Polar metabolites detected by HILIC mass spectrometry in feces of extremely premature human infants

Stool was collected from diapers of infants born before 28 weeks of gestation, with and without severe brain injury such as intraventricular hemorrhage or periventricular leukomalacia, at several times from the first week of life to term-equivalent age. All infants received a probiotic containing Bifidobacterium bifidum and Lactobacillus acidophilus and were fed pasteurized human milk, later fortified with bovine milk fortifier. Extracts were analysed by untargeted hydrophilic interaction liquid chromatography coupled to high-resolution mass spectrometry, which favours small polar compounds.

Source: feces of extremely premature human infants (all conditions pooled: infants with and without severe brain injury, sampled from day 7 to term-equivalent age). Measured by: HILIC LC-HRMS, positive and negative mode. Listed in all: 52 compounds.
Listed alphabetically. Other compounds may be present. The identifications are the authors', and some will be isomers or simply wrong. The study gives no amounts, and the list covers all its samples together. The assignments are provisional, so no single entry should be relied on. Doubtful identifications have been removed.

2-Aminoadipic acid
2-Oxoglutaric acid
3-Methyl-2-oxobutanoic acid
Adenine
Adenosine
Ala-Ala
Alanine
Arabitol
Arginine
Asparagine
Aspartic acid
CAR 3:0
Carnitine
Choline
cis-Aconitic acid
Citrulline
Cytosine
Deoxycytidine
Deoxyuridine
Fluconazole
GABA
Glycine
Guanidoacetic acid
Guanine
Hydroxyglutaric acid
Hydroxyisocaproic acid
Hydroxyproline
Inosine
Kynurenine
Lactic acid
Leucine
Lysine
Malic acid
Methionine
Methyl-2-oxovaleric acid
N-Acetylaspartic acid
Nicotinamide
Ornithine
Phenylalanine
Proline
Pyruvic acid
Sarcosine
Serine
Succinic acid
Taurine
Threonine
Thymine
Tryptophan
Tyrosine
Uracil
Uric acid
Xanthine

The identified compounds are mainly amino acids, urea-cycle intermediates such as ornithine and citrulline, nucleobases and nucleosides, and short organic acids from central carbon metabolism, a mix that reflects both host and gut microbial metabolism. Fluconazole is an antifungal drug, not an endogenous metabolite, so its presence reflects medication given to the infants.